# Blood metabolites of nude mice after topical resveratrol in ethanol versus ethanol alone

Nude mice had 1 mg of resveratrol dissolved in ethanol, or ethanol alone, applied to the dorsal skin, and whole blood was sampled four hours later. Resveratrol is a plant polyphenol that is rapidly conjugated to sulfates and glucuronides in the body. Its double bond can also be reduced to give dihydroresveratrol, which can itself be conjugated.

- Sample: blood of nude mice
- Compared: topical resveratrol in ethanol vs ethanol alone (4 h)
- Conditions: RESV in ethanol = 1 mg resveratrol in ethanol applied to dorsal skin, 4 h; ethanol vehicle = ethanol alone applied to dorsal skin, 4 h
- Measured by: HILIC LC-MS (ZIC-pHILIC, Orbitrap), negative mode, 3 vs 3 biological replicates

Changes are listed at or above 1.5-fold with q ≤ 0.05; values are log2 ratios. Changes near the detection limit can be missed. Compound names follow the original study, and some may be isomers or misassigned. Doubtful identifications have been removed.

Of 71 compounds compared, 1 was higher and none lower in “RESV in ethanol” than in “ethanol vehicle”.

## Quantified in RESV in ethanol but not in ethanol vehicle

| molecule | replicates detected |
| --- | --- |
| Dihydroresveratrol glucuronide | 3/3 |

Dihydroresveratrol glucuronide, a conjugate of the reduced form of resveratrol, was detected in the treated blood and not in the controls.